## Metabolites in leaves of field-grown sand lucerne (Medicago x varia) from a grassland biodiversity experiment

Leaves of sand lucerne, a forage legume hybrid related to alfalfa, were collected at peak biomass in May from plots of a long-running grassland biodiversity experiment in Germany. The plots differ in how many plant species grow together. Freeze-dried leaves were extracted in aqueous methanol and profiled by untargeted reversed-phase LC-MS in positive ion mode. Compound names were assigned computationally from fragmentation spectra.

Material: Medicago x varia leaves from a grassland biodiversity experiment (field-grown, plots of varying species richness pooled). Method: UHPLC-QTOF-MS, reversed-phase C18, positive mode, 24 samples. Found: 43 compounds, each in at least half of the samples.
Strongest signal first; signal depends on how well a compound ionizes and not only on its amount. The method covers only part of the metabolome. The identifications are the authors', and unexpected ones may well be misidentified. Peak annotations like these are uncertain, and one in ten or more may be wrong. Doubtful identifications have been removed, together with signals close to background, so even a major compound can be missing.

1. Stachydrine
2. Apigenin 7-glucuronide
3. Tricin
4. Asparagine
5. 13-HOTrE
6. Soyasaponin I
7. LPC 16:0
8. Chrysoeriol
9. Glutamic acid
10. Medicagenic acid
11. LPC 18:3
12. LPE 18:2
13. Pantothenic acid
14. LPE 18:3
15. LPE 16:0
16. Quinic acid
17. Adenine
18. Tyrosine
19. Aspartic acid
20. Ferulic acid
21. Arginine
22. Glutamine
23. Sinapic acid
24. Soyasaponin III
25. 28-Glc-medicagenic acid
26. 3-Glc, 28-Glc medicagenic acid
27. Vanillic acid
28. Thr-Leu
29. MGMG 18:2
30. Coumestrol
31. Soyasaponin II
32. Leu-Val
33. Roseoside
34. LPE 18:0
35. Sinapoyl glucoside
36. Ile-Pro
37. Leu-Leu
38. gamma-Glu-Val
39. Ser-Ile
40. Coniferyl alcohol
41. LPE 18:1
42. Pyridoxine
43. Abscisic acid glucose ester

Stachydrine (proline betaine) leads the list. Triterpene saponins typical of Medicago are well represented, including soyasaponins I–III and medicagenic acid with its glucosides, alongside the legume isoflavonoid-derived coumestan coumestrol. Flavones such as apigenin 7-glucuronide, tricin and chrysoeriol make up most of the remaining phenolic signal.